## Metabolites in duodenal contents of control male C57BL/6 mice

Luminal contents were scraped from a 3-cm segment of the duodenum of untreated adult male C57BL/6 mice. They were extracted with cold aqueous methanol and analysed by untargeted reverse-phase LC-MS in positive ion mode. The duodenum receives bile and pancreatic secretions along with partly digested food.

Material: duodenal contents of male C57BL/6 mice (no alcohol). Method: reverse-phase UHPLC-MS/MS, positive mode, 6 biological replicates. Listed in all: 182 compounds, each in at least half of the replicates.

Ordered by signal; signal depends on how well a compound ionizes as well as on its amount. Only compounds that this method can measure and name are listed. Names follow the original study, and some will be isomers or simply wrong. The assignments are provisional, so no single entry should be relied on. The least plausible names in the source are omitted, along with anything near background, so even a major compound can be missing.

Rank	Name
1	Phenylalanine
2	Tyrosine
3	Methionine
4	Creatine
5	Valine
6	Proline
7	Hypoxanthine
8	Arginine
9	LPC 18:2
10	Glutamic acid
11	Pyroglutamic acid
12	Betaine
13	Taurocholic acid
14	LPC 18:0
15	Glutamine
16	gamma-Glu-Leu
17	Nicotinic acid
18	Carnitine
19	CAR 2:0
20	Glutathione
21	Uracil
22	Spermidine
23	Gly-Leu
24	LPE 18:0
25	LPC 22:6
26	Thymine
27	Threonine
28	LPC 20:4
29	Ala-Val
30	Lysine
31	Inosine
32	gamma-Glu-Cys
33	N-Acetylornithine
34	Aspartic acid
35	Gly-Val
36	Gly-Tyr
37	Cysteine
38	Gly-Phe
39	Thr-Leu
40	Isoleucine
41	Leu-Ala
42	7-Ketolithocholic acid
43	Ornithine
44	Glu-Gln
45	LPE 18:2
46	gamma-Glu-Glu
47	Asparagine
48	Creatinine
49	LPC 16:0
50	Trigonelline
51	Citrulline
52	4-Guanidinobutanoic acid
53	Ala-Ala
54	LPC 18:3
55	LPE 20:4
56	LPE 22:6
57	Cys-Gly
58	Glu-Thr
59	Ala-Ile
60	Dihydrothymine
61	Asp-Phe
62	4-Acetamidobutanoic acid
63	Pro-Gly
64	Ala-Gln
65	CAR 3:0
66	Genistein
67	Cytosine
68	Ala-Pro
69	Adenine
70	Gly-Pro
71	Ergothioneine
72	AMP
73	Ala-Lys
74	Phytosphingosine
75	LPC 15:0
76	LPC 17:0
77	Riboflavin
78	Linoleoyl ethanolamide
79	LPC 20:5
80	Ala-Tyr
81	Val-Pro
82	Urocanic acid
83	N6-Acetyllysine
84	CAR 18:1
85	Cytidine
86	S-Adenosylmethionine
87	N6,N6,N6-Trimethyllysine
88	LPC 20:2
89	S-Adenosylhomocysteine
90	Phe-Phe
91	N1-Methyl-4-pyridone-3-carboxamide
92	Carnosine
93	LPC 20:1
94	CMP
95	Nicotinamide
96	Tyr-Ala
97	Dihydrouracil
98	7-Methylguanine
99	LPE 16:1
100	LPE 18:1
101	1-Methyladenosine
102	dAMP
103	Pyridoxal
104	Guanidoacetic acid
105	Thiamine
106	Sphingosine
107	Glutathione disulfide
108	CAR 18:0
109	Kynurenine
110	5-Hydroxytryptophan
111	N-Acetylglucosamine
112	LPC 22:5
113	LPE 16:0
114	LPC 18:1
115	Choline
116	N-Acetylleucine
117	Histamine
118	1-Methylhistidine
119	Glycitein
120	Indole
121	CAR 16:1
122	GMP
123	Methylimidazoleacetic acid
124	Deoxyguanosine
125	LPC 22:4
126	GABA
127	1-Methylguanine
128	Maltose
129	Palmitoylethanolamide
130	Hypotaurine
131	CAR 14:1
132	Tyr-Tyr
133	Pro-Hyp
134	N-Acetylphenylalanine
135	5'-Methylthioadenosine
136	N8-Acetylspermidine
137	Retinol
138	Deoxycytidine
139	Methylmalonic acid
140	LPC 20:3
141	Phenylacetylglycine
142	CAR 6:0
143	Deoxyadenosine
144	Serotonin
145	Glucose 6-phosphate
146	LPE 22:5
147	PC 16:0_16:0
148	Adenosine
149	Sphinganine
150	UMP
151	N-Acetylaspartic acid
152	MG 18:0
153	SPB 16:1;O2
154	LPE 17:0
155	dCMP
156	Saccharopine
157	Glucose 1-phosphate
158	FMN
159	PE 18:2_18:2
160	PE 18:1_18:2
161	Indolelactic acid
162	Biliverdin
163	PE O-18:2_22:6
164	CAR 16:0
165	N-Acetyltryptophan
166	Anserine
167	Phenylacetylglutamine
168	Deoxyuridine
169	Sedoheptulose 7-phosphate
170	CAR 10:0
171	Cyclo(Pro-Tyr)
172	MG 18:1
173	Gondoic acid
174	N1-Acetylspermine
175	Acetylglycine
176	Genistin
177	SM 34:1;O2
178	Cholesterol
179	MG 16:0
180	LPC 20:0
181	Cystathionine
182	PE 18:0_18:1

Free amino acids, short peptides from protein digestion and a taurine-conjugated bile acid are prominent, as expected for early digesta mixed with bile. Soy isoflavones such as genistein and glycitein were also detected and most likely come from the chow.